Metabolite changes in black soybeans (Glycine max) after five days of mold fermentation for Sojae Semen Praeparatum versus steamed beans, negative-ion LC-MS

Sojae Semen Praeparatum is a Chinese fermented black soybean product. Steamed beans that have absorbed a herbal decoction are left for five days until yellow mold mycelia develop, after which they undergo sealed incubation. This comparison sets whole beans at the end of the five-day mold stage against the steamed beans before fermentation. Both were profiled by untargeted reverse-phase LC-MS in negative ion mode, with putative compound annotations.

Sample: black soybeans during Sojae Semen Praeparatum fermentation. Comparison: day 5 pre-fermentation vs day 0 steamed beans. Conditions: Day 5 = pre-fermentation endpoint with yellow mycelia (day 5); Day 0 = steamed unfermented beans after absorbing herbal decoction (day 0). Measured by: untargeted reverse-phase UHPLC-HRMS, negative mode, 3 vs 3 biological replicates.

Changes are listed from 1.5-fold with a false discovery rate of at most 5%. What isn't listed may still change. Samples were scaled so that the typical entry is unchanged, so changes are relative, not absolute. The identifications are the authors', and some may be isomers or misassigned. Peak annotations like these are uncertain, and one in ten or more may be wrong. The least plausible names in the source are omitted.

Of 63 compounds tested, 16 were higher and 12 lower in “Day 5” than in “Day 0”.

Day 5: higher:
- LPA 18:1: 93-fold
- LPE 18:1: 85-fold
- Leu-Ala: 61-fold
- AMP: 31-fold
- Val-Pro: 16-fold
- Arabitol: 14-fold
- Glutamine: 11-fold
- Gly-Leu: 9.4-fold
- Phe-Ala: 9.2-fold
- LPE 18:2: 7.5-fold
- Arachidic acid: 7.5-fold
- Pro-Leu: 6.4-fold
- Inosine: 5.8-fold
- Tyr-Ala: 5.6-fold
- Val-Phe: 4-fold
- Mannitol: 3.4-fold

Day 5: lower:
- Adenine: 14-fold
- Sucrose: 13-fold
- Azelaic acid: 10-fold
- Indole-3-acetic acid: 5.7-fold
- Arginine: 4.3-fold
- Arabinonic acid: 3.7-fold
- Glyceric acid: 2.7-fold
- LPI 16:0: 2.5-fold
- Ferulic acid: 2-fold
- 2-Isopropylmalic acid: 1.7-fold
- Galactose: 1.5-fold
- 9,12,13-Trihydroxy-15-octadecenoic acid: 1.5-fold

The largest rises are in lysophospholipids: LPA 18:1 increases about 93-fold and LPE 18:1 about 85-fold, as expected if phospholipids are being hydrolysed. Several dipeptides, glutamine, AMP and the polyols arabitol and mannitol also increase, while sucrose falls about 13-fold. The fermented side carries a microbial community as well as the beans, so changes reflect combined plant and microbial metabolism. The three replicates per stage are parallel tanks from a single fermentation batch, so batch-to-batch variation is not captured.